Leaf metabolites across healthy, asymptomatic, chlorotic and scorched esca-affected Vitis vinifera 'Malvasia Fina' vines

Esca is a grapevine trunk disease in which fungi such as Phaeomoniella chlamydospora, Phaeoacremonium minimum and Fomitiporia mediterranea colonize the wood, causing brown streaking, while the leaves may develop tiger-stripe chlorosis and scorching. Leaves were sampled in one vineyard from healthy vines, from vines with wood symptoms but normal-looking leaves, and from affected vines bearing chlorotic or scorched leaves. Metabolites were surveyed by untargeted liquid chromatography–mass spectrometry.

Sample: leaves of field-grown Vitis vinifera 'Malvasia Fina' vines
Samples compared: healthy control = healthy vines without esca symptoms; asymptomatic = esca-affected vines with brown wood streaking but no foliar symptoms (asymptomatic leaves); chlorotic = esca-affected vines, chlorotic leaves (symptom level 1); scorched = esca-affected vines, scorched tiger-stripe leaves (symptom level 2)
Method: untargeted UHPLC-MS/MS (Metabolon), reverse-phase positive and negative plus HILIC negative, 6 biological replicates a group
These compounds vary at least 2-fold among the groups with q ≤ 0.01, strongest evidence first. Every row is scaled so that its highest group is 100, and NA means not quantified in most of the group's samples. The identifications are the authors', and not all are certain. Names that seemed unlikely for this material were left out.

Name	healthy control	asymptomatic	chlorotic	scorched
Indole-3-carboxaldehyde	5	5	4	100
Pterostilbene	12	2	42	100
N-Acetylglutamine	11	8	13	100
Glycerol	9	7	9	100
4-Hydroxybenzaldehyde	12	14	11	100
2-Pyrrolidinone	17	12	20	100
LPC 16:0	15	16	17	100
Maleic acid	23	17	20	100
Stachydrine	25	19	19	100
2,4,6-Trihydroxybenzoic acid	11	11	16	100
Salicylic acid	22	21	52	100
Salicylate glucoside	21	21	62	100
N-Formylanthranilic acid	21	23	28	100
Citraconic acid or Glutaconic acid	26	25	23	100
Putrescine	13	23	100	34
2-Isopropylmalic acid	28	27	24	100
Arabitol or Xylitol	27	11	16	100
Azelaic acid	29	22	28	100
2,3-Dihydroxyisovaleric acid	36	30	29	100
LPC 18:0	23	20	26	100
Esculetin	22	13	18	100
Phenylalanine	89	100	58	26
Mannitol or Sorbitol	31	21	38	100
Galactitol	24	27	33	100
Pipecolic acid	36	32	53	100
3-(3-Amino-3-carboxypropyl)uridine (tentative)	30	19	49	100
Apigenin	23	18	12	100
Galactinol	42	34	48	100
4-Amino-5-hydroxymethyl-2-methylpyrimidine	25	23	55	100
Lysine	77	100	97	35
N-Acetylputrescine	30	31	100	71
Kaempferol	28	27	34	100
2-Oxoarginine (tentative)	79	100	61	35
O-Acetylhomoserine	100	33	87	10
Gluconic acid	25	42	61	100
Thiamine	20	39	100	62
MGMG 18:3 (tentative)	100	99	85	33
Gentisic acid	31	26	100	48
N-Acetylarginine	98	94	100	38
Ribonic acid	72	100	71	40
CAR 2:0	59	36	59	100
Erythritol	39	37	47	100
5'-Methylthioadenosine	75	100	78	21
S-Methylmethionine	68	81	100	25
N-Acetylglutamic acid	96	96	100	45
Mannonic acid (tentative)	38	50	49	100
N6-Methyllysine	39	39	100	44
Guanosine	68	37	100	61
Suberic acid	43	45	45	100
Asparagine	99	97	100	41
Glutamic acid	95	100	95	45
N-Acetylthreonine	100	99	72	47
Glycerophosphoinositol (tentative)	36	32	37	100
Abscisic acid	35	41	62	100
Shikimic acid	92	100	43	39
Phenethylamine	100	75	75	34
Sebacic acid	45	37	45	100
Ala-Leu	90	100	99	34
PA 16:0_18:2 (tentative)	25	25	54	100
NMN	91	100	81	45
LPA 16:0	40	41	46	100
Proline	40	44	50	100
beta-Cryptoxanthin	19	51	31	100
Pyridoxamine 5'-phosphate	80	100	90	47
DGMG 18:3 (tentative)	99	89	100	34
Maltose	37	47	96	100
Chrysoeriol	46	40	22	100
Glycerophosphoglycerol	44	44	47	100
Serine	66	69	100	46
2,3-Dihydroxybutyric acid	100	95	65	49
PC 16:0_16:0	29	52	55	100
N6,N6,N6-Trimethyllysine	61	76	100	47
2'-O-Methylcytidine	62	42	100	70
2-Hydroxy-3-methylbutyric acid	42	45	67	100
Imidazoleacetic acid	32	54	55	100
3-Methylcytidine	100	83	89	44
Pyridoxamine	83	76	100	48
N-Methylproline	48	42	64	100
3-Phosphoglyceric acid	100	79	45	72
N5-Acetylornithine	67	68	100	43
Glutamine	44	52	100	86
Quercetin	47	50	67	100
4-Acetamidobutanoic acid	46	50	45	100
Dimethylethanolamine	100	90	80	41
Nicotinamide riboside	100	50	84	45
Arginine	64	65	100	48
Ribose	63	46	60	100
Kynurenine	46	57	52	100
Leucine	83	100	80	48
Pyroglutamine (tentative)	80	86	42	100
Citramalic acid	85	75	100	39
Agmatine	55	48	100	47
LPC 18:1	56	43	64	100
Phe-Gly	86	97	100	42
Hypoxanthine	100	51	62	37
Gly-Val	66	67	100	49
NAD+	89	100	98	42
N-Acetylasparagine	52	44	52	100
Spermidine	65	77	100	49
Tryptophan	69	100	65	49
Rutin	98	100	49	79

More compounds peak in scorched leaves than in any other group, including salicylic acid and its glucoside, which are intermediate in chlorotic leaves. Putrescine, N-acetylputrescine and thiamine peak instead in chlorotic leaves, while several amino acids (phenylalanine, lysine, asparagine, glutamic acid) are lowest in scorched leaves. Scorched leaves include dying tissue, so some changes may reflect breakdown, not a specific response.